Plasma metabolites in male versus female participants of a human pediatric hospital cohort

EDTA plasma from a children's hospital biobank was profiled by untargeted liquid chromatography–tandem mass spectrometry. Male participants were compared with female participants, and each group pooled generally healthy individuals with patients who had a range of pediatric diseases. Sex steroids circulate largely as sulfated and glucuronidated conjugates. Androgen metabolites such as androstanediol derive from testosterone, and pregnanediols are metabolites of progesterone.

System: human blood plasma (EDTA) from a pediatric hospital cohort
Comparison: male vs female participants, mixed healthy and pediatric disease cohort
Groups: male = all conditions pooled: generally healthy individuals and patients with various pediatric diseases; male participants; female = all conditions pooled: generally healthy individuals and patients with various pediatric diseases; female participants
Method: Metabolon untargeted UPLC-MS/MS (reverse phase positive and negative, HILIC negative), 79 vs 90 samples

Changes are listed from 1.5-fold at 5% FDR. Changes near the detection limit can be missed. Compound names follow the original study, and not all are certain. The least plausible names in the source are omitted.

Of 791 compounds tested, 3 were higher and 4 lower in “male” than in “female”.

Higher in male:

| metabolite | factor | replicates agreeing |
| --- | --- | --- |
| Androstanediol monosulfate | 5.1x | 47/48 |
| 5alpha-Androstane-3alpha,17beta-diol disulfate | 3.2x | 47/52 |
| Indoleacetylcarnitine | 1.6x | 57/73 |

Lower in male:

| name | factor | replicates agreeing |
| --- | --- | --- |
| 5alpha-Pregnane-3beta,20beta-diol monosulfate | 1.7x | 56/67 |
| Pregnanediol 3-O-glucuronide | 1.7x | 51/60 |
| 5alpha-Pregnane-diol disulfate | 1.6x | 40/46 |
| 5alpha-Pregnane-3beta,20alpha-diol monosulfate | 1.6x | 60/73 |

Androstanediol conjugates are higher in males, and several pregnanediol sulfates and pregnanediol glucuronide are higher in females, consistent with androgen and progesterone metabolism respectively. Ages vary and diagnoses are mixed, which likely dilutes sex differences that emerge at puberty.